**Nicotiana tabacum roots: bio-organic plus chemical fertilizer versus chemical fertilizer alone (positive ion mode)**

Tobacco was grown in rhizoboxes with mineral fertilizer alone or with an added bio-organic fertilizer. The bio-organic fertilizer is organic fertilizer amended with an Aspergillus strain from tobacco rhizosphere that antagonizes pathogens. Washed roots were profiled by widely targeted LC-MS/MS in positive ion mode.

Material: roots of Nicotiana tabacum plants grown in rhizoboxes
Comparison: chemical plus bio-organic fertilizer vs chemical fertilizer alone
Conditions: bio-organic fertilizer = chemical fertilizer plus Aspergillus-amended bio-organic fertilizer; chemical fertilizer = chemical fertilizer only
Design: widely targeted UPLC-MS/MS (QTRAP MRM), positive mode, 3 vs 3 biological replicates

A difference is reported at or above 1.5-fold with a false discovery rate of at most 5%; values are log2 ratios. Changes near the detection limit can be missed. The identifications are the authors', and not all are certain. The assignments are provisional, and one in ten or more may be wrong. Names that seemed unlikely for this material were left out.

Of 126 compounds compared, 19 were higher and 24 lower in “bio-organic fertilizer” than in “chemical fertilizer”.

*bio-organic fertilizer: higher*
N-p-Coumaroylspermidine: +3.5, 3/3 agree, q=3e-08; Caffeoyl-dihydrocaffeoyl spermidine: +3.5, 3/3 agree, q=8e-05; Proline (tentative): +2.9, 3/3 agree, q=1e-07; Bis(caffeoyl)spermidine: +2.7, 3/3 agree, q=5e-05; Trigonelline: +2.5, 3/3 agree, q=2e-05; Guanosine: +1.9, 3/3 agree, q=5e-05; p-Coumaroylputrescine: +1.9, 3/3 agree, q=0.0003; Feruloylputrescine: +1.7, 3/3 agree, q=9e-05; cis-Zeatin riboside: +1.5, 3/3 agree, q=0.006; Cytidine: +1.0, 3/3 agree, q=5e-05; Pyroglutamic acid: +0.9, 3/3 agree, q=5e-05; 4-Hydroxycinnamic acid: +0.8, 3/3 agree, q=0.001; Aspartic acid: +0.8, 3/3 agree, q=0.007; LPC 16:0: +0.7, 3/3 agree, q=0.0002; Pro-Pro: +0.7, 3/3 agree, q=0.002; N-Feruloyloctopamine (tentative): +0.7, 3/3 agree, q=0.0003.
N-Caffeoyltyramine (tentative): +0.7, 3/3 agree, q=0.001; Cytosine: +0.6, 3/3 agree, q=0.001; Methionine: +0.6, 3/3 agree, q=0.004.

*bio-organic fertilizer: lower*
N-Acetylputrescine: -3.1, 3/3 agree, q=3e-05; Agmatine: -2.9, 3/3 agree, q=1e-06; LPC 16:1 (tentative): -2.0, 3/3 agree, q=0.0001; Tryptophan: -1.7, 3/3 agree, q=1e-05; LPC 18:1: -1.7, 3/3 agree, q=4e-06; LPE 16:1 (tentative): -1.4, 3/3 agree, q=1e-05; Indole-3-acetic acid: -1.4, 3/3 agree, q=0.004; Glutamine: -1.3, 3/3 agree, q=0.0004; LPE 18:3: -1.2, 3/3 agree, q=1e-05; LPE 18:1 (tentative): -1.2, 3/3 agree, q=1e-05; Scoparone: -1.1, 3/3 agree, q=0.001; LPE 18:2: -1.1, 3/3 agree, q=5e-05; LPC 18:3: -1.0, 3/3 agree, q=0.0002; 3-Oxo-alpha-ionol malonylglucoside: -1.0, 3/3 agree, q=0.0005; N-Acetylnornicotine: -1.0, 3/3 agree, q=0.0005; MG 18:3: -1.0, 3/3 agree, q=5e-05; Hypoxanthine: -1.0, 3/3 agree, q=0.001; Benzoic acid: -0.9, 3/3 agree, q=0.001; MG 18:1: -0.8, 3/3 agree, q=0.0002; LPC 18:2: -0.8, 3/3 agree, q=0.0005; Phosphocholine: -0.7, 3/3 agree, q=0.0001; Ile-Phe: -0.7, 3/3 agree, q=0.02; Adenosine (tentative): -0.7, 3/3 agree, q=0.01; Leu-Leu: -0.6, 3/3 agree, q=0.004.

Phenolamides rise strongly: N-p-coumaroylspermidine, caffeoyl-dihydrocaffeoyl spermidine, bis(caffeoyl)spermidine, and p-coumaroyl- and feruloylputrescine. Meanwhile the polyamine-pathway intermediates agmatine and N-acetylputrescine fall sharply, and proline and trigonelline also rise. Plain organic fertilizer gives a largely similar shift, so much of this reflects the organic amendment rather than the Aspergillus strain alone.